# Metabolites in stool of 3-month-old human infants, negative-ion LC-MS

Infant stool was collected at home about three months after birth, frozen, and later extracted with methanol-water. The extracts were analysed by untargeted reverse-phase liquid chromatography-mass spectrometry in negative-ion mode. Compound names come from database matching rather than authentic standards. At this age the infant gut is still being colonized, and milk is the main food.

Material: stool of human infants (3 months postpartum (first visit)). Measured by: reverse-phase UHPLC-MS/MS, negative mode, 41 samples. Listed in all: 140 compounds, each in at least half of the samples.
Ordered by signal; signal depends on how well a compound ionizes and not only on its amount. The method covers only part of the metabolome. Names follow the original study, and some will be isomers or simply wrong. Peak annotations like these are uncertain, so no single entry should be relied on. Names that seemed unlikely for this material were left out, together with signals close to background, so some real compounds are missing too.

| rank | name | found in |
| --- | --- | --- |
| 1 | Succinic acid | 41/41 |
| 2 | Citric acid | 41/41 |
| 3 | Citramalic acid | 41/41 |
| 4 | Lacto-N-difucohexaose | 41/41 |
| 5 | Malic acid | 41/41 |
| 6 | Deoxycholic acid | 41/41 |
| 7 | Fucosyllactose | 41/41 |
| 8 | Galactose | 41/41 |
| 9 | Lacto-N-fucopentaose III | 41/41 |
| 10 | Uric acid | 41/41 |
| 11 | N-Acetylglutamic acid | 41/41 |
| 12 | 3-Methyl-2-oxovaleric acid | 41/41 |
| 13 | Gluconic acid | 41/41 |
| 14 | Fucose | 41/41 |
| 15 | 2-Hydroxyvaleric acid | 41/41 |
| 16 | 9,10-DiHOME | 41/41 |
| 17 | Indolelactic acid | 41/41 |
| 18 | Pyroglutamic acid | 41/41 |
| 19 | 4-Hydroxyphenyllactic acid | 41/41 |
| 20 | Glutaric acid | 41/41 |
| 21 | Uracil | 41/41 |
| 22 | Pantothenic acid | 41/41 |
| 23 | 3-Hydroxybutyric acid | 41/41 |
| 24 | 1-Methyluric acid | 41/41 |
| 25 | Taurine | 41/41 |
| 26 | Phenylalanine | 41/41 |
| 27 | Tyrosine | 41/41 |
| 28 | Deoxyuridine | 41/41 |
| 29 | 12alpha-Hydroxy-3-oxo-5beta-cholanoic acid | 41/41 |
| 30 | 3-Hydroxy-3-methylglutaric acid | 41/41 |
| 31 | Azelaic acid | 41/41 |
| 32 | N-Acetylleucine | 41/41 |
| 33 | Deoxyinosine | 41/41 |
| 34 | Threonine | 41/41 |
| 35 | Enterolactone | 41/41 |
| 36 | Ile-Glu | 41/41 |
| 37 | N-Acetylphenylalanine | 41/41 |
| 38 | Nicotinic acid | 41/41 |
| 39 | 4-Pyridoxic acid | 41/41 |
| 40 | Val-Pro | 41/41 |
| 41 | Hydroxyphenyllactic acid | 41/41 |
| 42 | Ser-Ile | 41/41 |
| 43 | Cinnamoylglycine | 41/41 |
| 44 | gamma-Glu-Leu | 41/41 |
| 45 | Leu-Glu | 41/41 |
| 46 | Adipic acid | 41/41 |
| 47 | Sorbitol | 41/41 |
| 48 | Sebacic acid | 41/41 |
| 49 | Glycodeoxycholic acid | 41/41 |
| 50 | Gly-Val | 41/41 |
| 51 | Serine | 41/41 |
| 52 | 5-Aminopentanoic acid | 41/41 |
| 53 | N-Acetylmethionine | 41/41 |
| 54 | Aconitic acid | 41/41 |
| 55 | Ala-Ala | 41/41 |
| 56 | gamma-Glu-Val | 41/41 |
| 57 | Tyr-Pro | 41/41 |
| 58 | Phosphate | 41/41 |
| 59 | Gly-Leu | 41/41 |
| 60 | Riboflavin | 41/41 |
| 61 | Glutamine | 41/41 |
| 62 | Dihydrocaffeic acid | 41/41 |
| 63 | LPE 18:2 | 41/41 |
| 64 | Orotic acid | 41/41 |
| 65 | Urocanic acid | 41/41 |
| 66 | Dihydrocaffeic acid 3-sulfate | 41/41 |
| 67 | Glu-Val | 41/41 |
| 68 | N-Acetylglutamine | 41/41 |
| 69 | N-Acetyltyrosine | 41/41 |
| 70 | Val-Leu | 41/41 |
| 71 | Glyceric acid | 41/41 |
| 72 | LPE 18:1 | 41/41 |
| 73 | LPC 18:2 | 41/41 |
| 74 | Quinic acid | 41/41 |
| 75 | N2-Acetylornithine | 41/41 |
| 76 | Inosine | 41/41 |
| 77 | Uridine | 41/41 |
| 78 | Malonic acid | 41/41 |
| 79 | N6-Acetyllysine | 41/41 |
| 80 | 3-Hydroxybenzoic acid | 41/41 |
| 81 | Ala-Ile | 41/41 |
| 82 | Suberic acid | 41/41 |
| 83 | Adenine | 41/41 |
| 84 | 3-Hydroxyanthranilic acid | 41/41 |
| 85 | Asp-Ile | 41/41 |
| 86 | Asn-Leu | 41/41 |
| 87 | p-Cresol sulfate | 41/41 |
| 88 | Biliverdin | 41/41 |
| 89 | Ile-Leu | 41/41 |
| 90 | 5-Hydroxyindoleacetic acid | 41/41 |
| 91 | Imidazolelactic acid | 41/41 |
| 92 | Gly-Tyr | 41/41 |
| 93 | Thr-Leu | 41/41 |
| 94 | Glu-Leu | 41/41 |
| 95 | Asn-Ile | 41/41 |
| 96 | Catechol | 41/41 |
| 97 | Glu-Ile | 41/41 |
| 98 | Protocatechuic acid | 41/41 |
| 99 | N-Acetylasparagine | 41/41 |
| 100 | Thr-Ile | 41/41 |
| 101 | Arg-Leu | 41/41 |
| 102 | 2,3-Dihydroxybenzoic acid | 41/41 |
| 103 | Guanosine | 41/41 |
| 104 | Leu-Tyr | 41/41 |
| 105 | Ala-Thr | 41/41 |
| 106 | N-Acetylhistidine | 41/41 |
| 107 | Phenol sulfate | 41/41 |
| 108 | Xanthosine | 41/41 |
| 109 | Quinolinic acid | 41/41 |
| 110 | Enterodiol | 41/41 |
| 111 | gamma-Glu-Tyr | 41/41 |
| 112 | Leu-Val | 41/41 |
| 113 | gamma-Glu-Ala | 41/41 |
| 114 | Pyridoxal | 41/41 |
| 115 | Gly-Pro | 41/41 |
| 116 | Val-Phe | 41/41 |
| 117 | Muramic acid | 41/41 |
| 118 | Tyr-Val | 41/41 |
| 119 | Val-Trp | 41/41 |
| 120 | Pro-Leu | 41/41 |
| 121 | Asp-Phe | 41/41 |
| 122 | Caffeic acid | 41/41 |
| 123 | Phe-Asn | 41/41 |
| 124 | Val-Tyr | 41/41 |
| 125 | Phenylpyruvic acid | 41/41 |
| 126 | Ile-Phe | 41/41 |
| 127 | Thr-Trp | 41/41 |
| 128 | Thr-Phe | 41/41 |
| 129 | Phe-Gly | 26/41 |
| 130 | Phe-Val | 41/41 |
| 131 | Leu-Phe | 41/41 |
| 132 | Histamine | 41/41 |
| 133 | Asn-Val | 41/41 |
| 134 | Glucosamine | 41/41 |
| 135 | Isovaleric acid | 41/41 |
| 136 | Arg-Phe | 41/41 |
| 137 | Trp-Gly | 40/41 |
| 138 | Ser-Phe | 41/41 |
| 139 | Dihydroorotic acid | 41/41 |
| 140 | Trp-Val | 41/41 |

Human milk oligosaccharides rank high, including lacto-N-difucohexaose, fucosyllactose and lacto-N-fucopentaose III, along with free fucose and galactose, which fits milk feeding. Organic acids such as succinate, citrate, citramalate and malate lead the list.